Title: Metabolites of in vitro differentiated Th1 cells from GAT-2 knockout and wild-type mice

Naive CD4+ T cells were isolated from the spleens of GAT-2 knockout and wild-type C57BL/6J mice. They were driven towards the Th1 fate for five days with anti-CD3 and anti-CD28 stimulation plus IL-2, IL-12 and IL-4 blockade. GAT-2 is one of the four high-affinity transporters that carry the neurotransmitter GABA across membranes, and GABA signalling can shape immune cell activation. Polar metabolites were measured by gas chromatography-mass spectrometry after derivatisation.

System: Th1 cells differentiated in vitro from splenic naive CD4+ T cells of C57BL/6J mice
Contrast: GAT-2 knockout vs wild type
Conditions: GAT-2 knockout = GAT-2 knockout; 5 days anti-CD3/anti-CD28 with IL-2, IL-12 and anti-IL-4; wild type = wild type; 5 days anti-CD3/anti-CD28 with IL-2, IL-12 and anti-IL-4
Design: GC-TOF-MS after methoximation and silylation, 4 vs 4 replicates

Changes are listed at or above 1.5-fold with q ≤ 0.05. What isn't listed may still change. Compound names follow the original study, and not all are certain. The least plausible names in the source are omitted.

Of 45 compounds compared, none was higher and 1 lower in “GAT-2 knockout” than in “wild type”.

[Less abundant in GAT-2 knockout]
Adenosine — 2x, 4/4 agree

Adenosine was lower in knockout Th1 cells, at about half the wild-type level. The knockout and wild-type mice came from different colonies rather than being littermates, so colony differences cannot be fully excluded.